Lipids detected in mouse embryonic fibroblasts by positive-mode reverse-phase LC-MS

Mouse embryonic fibroblasts, wild-type and lacking the mitochondrial fusion GTPase OPA1, were extracted with methyl-tert-butyl ether. The lipids were then profiled by reverse-phase liquid chromatography with high-resolution mass spectrometry in positive ion mode. The study examines how OPA1 shapes the cell's sensitivity to ferroptosis, an iron-dependent cell death driven by lipid peroxidation. The page lists the lipids identified across all samples together.

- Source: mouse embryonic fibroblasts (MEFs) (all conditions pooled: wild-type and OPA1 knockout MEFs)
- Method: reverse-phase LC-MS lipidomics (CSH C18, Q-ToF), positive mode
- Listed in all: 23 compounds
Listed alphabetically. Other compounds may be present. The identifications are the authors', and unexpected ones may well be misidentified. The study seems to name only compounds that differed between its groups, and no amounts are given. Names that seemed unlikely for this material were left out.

- DG 16:1_18:2
- DG 18:1_20:4
- SM 34:1;O2
- SM 34:2;O2
- SM 42:2;O2
- TG 46:1
- TG 48:1
- TG 48:2
- TG 50:0
- TG 50:1
- TG 50:2
- TG 50:3
- TG 52:1
- TG 52:2
- TG 52:3
- TG 52:5
- TG 54:1
- TG 54:2
- TG 54:3
- TG 56:2
- TG 56:3
- TG 56:4
- TG 56:8

Most of the names here are triacylglycerols, spanning 46 to 56 total acyl carbons with zero to eight double bonds. Two diacylglycerols and three sphingomyelins, including SM 34:1;O2, were also identified.